Culture medium of human ECT1/E6E7 cervical cells with versus without Acinetobacter lwoffii co-culture for 18 hours (LC-MS, negative mode)

ECT1/E6E7 cells are human ectocervical epithelial cells immortalized with HPV16 E6/E7 and are used to model precancerous cervical lesions. The cells were co-cultured for 18 hours with Acinetobacter lwoffii, at 100 bacteria per cell, in DMEM with 10% fetal bovine serum. Their supernatant was compared with that of cells grown alone, using untargeted reverse-phase liquid chromatography–mass spectrometry.

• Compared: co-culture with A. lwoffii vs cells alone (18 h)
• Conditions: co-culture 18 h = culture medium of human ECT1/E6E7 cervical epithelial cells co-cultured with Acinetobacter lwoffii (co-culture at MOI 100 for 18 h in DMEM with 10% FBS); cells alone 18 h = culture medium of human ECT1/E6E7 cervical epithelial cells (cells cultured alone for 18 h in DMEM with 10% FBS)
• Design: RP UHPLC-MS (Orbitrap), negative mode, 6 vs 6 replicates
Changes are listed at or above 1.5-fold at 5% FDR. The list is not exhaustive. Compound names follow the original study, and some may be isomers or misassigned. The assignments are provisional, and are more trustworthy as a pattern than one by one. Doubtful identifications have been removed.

Of 30 compounds compared, 2 were higher and 6 lower in “co-culture 18 h” than in “cells alone 18 h”.

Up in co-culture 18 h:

| molecule | factor | replicates agreeing | q |
| --- | --- | --- | --- |
| Aconitic acid | 26-fold | 6/6 | 5e-10 |
| LPG 16:0 | 10-fold | 6/6 | 2e-08 |

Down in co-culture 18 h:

| compound | factor | replicates agreeing | q |
| --- | --- | --- | --- |
| Pyroglutamic acid | 4.9-fold | 6/6 | 5e-10 |
| PC 18:1_18:2 | 4-fold | 6/6 | 0.0004 |
| PC 16:0_16:0 | 2.3-fold | 6/6 | 0.006 |
| PC 16:0_18:1 | 2-fold | 6/6 | 0.05 |
| Malic acid | 1.9-fold | 6/6 | 4e-06 |
| N-Acetylleucine | 1.9-fold | 6/6 | 0.02 |

The co-culture medium has more aconitic acid and lysophosphatidylglycerol LPG 16:0, a bacterial-type lipid, and less of several serum phosphatidylcholines and pyroglutamic acid. The bacteria grown alone produce much the same shift, so these differences mainly reflect bacterial metabolism of the medium rather than a response of the epithelial cells.